Title: Phenylpropanoic acid

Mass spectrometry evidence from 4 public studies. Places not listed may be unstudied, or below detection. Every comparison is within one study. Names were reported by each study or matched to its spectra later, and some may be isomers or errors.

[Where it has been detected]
* feces (Homo sapiens): 1 study
* blood plasma (Homo sapiens): 1 study
* feces (Mus musculus): 1 study
* feces (Mus musculus with Chlamydia muridarum): 1 study
* blood serum (Rattus norvegicus): 1 study